Title: PE O-36:5

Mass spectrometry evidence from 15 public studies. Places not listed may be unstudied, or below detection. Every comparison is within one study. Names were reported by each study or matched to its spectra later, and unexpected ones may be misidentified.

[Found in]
blood plasma (Homo sapiens); 2 studies
blood serum (Homo sapiens); 2 studies
neuroblastoma PDX-derived organoid cells (Homo sapiens); 1 study
urine (Homo sapiens); 1 study
esophageal squamous cell carcinoma cells (Homo sapiens); 1 study
brain organoids (Homo sapiens); 1 study
C2C12 cells (Mus musculus); 1 study
inner ear (Mus musculus); 1 study
brown adipose tissue (Mus musculus); 1 study
kidney (Mus musculus); 1 study
liver (Mus musculus); 1 study
skeletal muscle satellite cells (Ovis aries); 1 study

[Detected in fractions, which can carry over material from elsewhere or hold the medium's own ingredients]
blood plasma, very-low-density lipoproteins (Homo sapiens); 1 study
BV-2 cells, culture medium (Mus musculus); 1 study